Acetobacter ghanensis growth in Lactococcus lactis-fermented cow milk whey, 24 h vs mock

Filter-sterilized whey from cow milk fermented by Lactococcus lactis kefir isolates was inoculated with Acetobacter ghanensis kefir isolates or mock-inoculated and incubated for 24 hours at 30 °C. Acetobacter species oxidize sugars incompletely and release acids such as gluconic acid. Extracellular metabolites were profiled by flow-injection mass spectrometry.

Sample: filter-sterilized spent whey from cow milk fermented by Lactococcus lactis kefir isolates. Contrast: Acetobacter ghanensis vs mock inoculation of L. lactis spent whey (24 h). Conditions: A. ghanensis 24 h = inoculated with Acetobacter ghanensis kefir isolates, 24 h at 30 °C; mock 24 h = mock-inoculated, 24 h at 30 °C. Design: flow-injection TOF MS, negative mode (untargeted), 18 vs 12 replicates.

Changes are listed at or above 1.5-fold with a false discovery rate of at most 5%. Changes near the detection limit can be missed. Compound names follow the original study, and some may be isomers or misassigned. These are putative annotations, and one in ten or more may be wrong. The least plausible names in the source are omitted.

Of 38 compounds compared, 3 were higher and 2 lower in “A. ghanensis 24 h” than in “mock 24 h”.

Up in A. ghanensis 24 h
Gluconic acid: 3.5×, 18/18 agree
2-Isopropylmalic acid: 1.9×, 18/18 agree
Leucine: 1.7×, 18/18 agree

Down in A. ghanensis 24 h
Proline: 1.8×, 18/18 agree
Aspartic acid: 1.7×, 18/18 agree

Gluconic acid, 2-isopropylmalic acid and leucine increase, whereas proline and aspartic acid decrease after one day of growth. Flow-injection analysis does not distinguish isomers, so each name may stand for several compounds of the same mass.